**TG 20:4_36:2**

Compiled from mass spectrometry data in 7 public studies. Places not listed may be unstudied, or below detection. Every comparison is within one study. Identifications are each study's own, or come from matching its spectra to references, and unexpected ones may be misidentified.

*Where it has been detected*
  blood plasma (Homo sapiens) — 2 studies
  N/TERT-1 cells (Homo sapiens) — 1 study
  786-O xenograft tumor (Homo sapiens with Mus musculus) — 1 study
  blood serum (Homo sapiens) — 1 study
  breast cancer cell lines (Homo sapiens) — 1 study
  EO771 cells (Mus musculus) — 1 study

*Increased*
  acute COVID-19 (at hospital admission) vs healthy controls [EDTA blood plasma of adults]: 1.7x (n=28)
  moderate vs mild COVID-19 [serum of hospitalized COVID-19 patients]: 1.6x (n=16)
  palmitoleic acid (5 µM, 2 days) vs DMSO [mouse EO771 breast cancer cells]: 5x (n=3)